== Brain lipids of 24-week-old versus 4-week-old C57BL/6J mice (positive-mode lipidomics) ==

Whole brains from male-and-female-unspecified C57BL/6J mice of different ages were extracted with MTBE/methanol and profiled by reversed-phase UPLC-MS/MS in positive ion mode. Lipids were identified against a spectral library and given absolute amounts using class-specific response factors. Here, brains from young adult mice at 24 weeks are compared with those from juvenile mice at 4 weeks.

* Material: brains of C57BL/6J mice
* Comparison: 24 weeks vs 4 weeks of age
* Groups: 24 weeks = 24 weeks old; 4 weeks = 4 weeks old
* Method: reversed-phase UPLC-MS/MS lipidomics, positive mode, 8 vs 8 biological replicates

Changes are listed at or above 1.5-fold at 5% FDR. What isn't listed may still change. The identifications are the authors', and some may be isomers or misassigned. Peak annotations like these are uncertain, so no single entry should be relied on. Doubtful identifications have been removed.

Of 14 compounds compared, 2 were higher and none lower in “24 weeks” than in “4 weeks”.

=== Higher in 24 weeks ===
* HexCer 18:1;O2/22:0 [2.3-fold]
* HexCer 18:1;O2/24:1 [2.1-fold]

Both higher lipids are hexosylceramides with very-long acyl chains (22:0 and 24:1). In brain these are largely galactosylceramides of myelin. At 4 weeks mice are still myelinating, so this comparison reflects maturation as much as aging.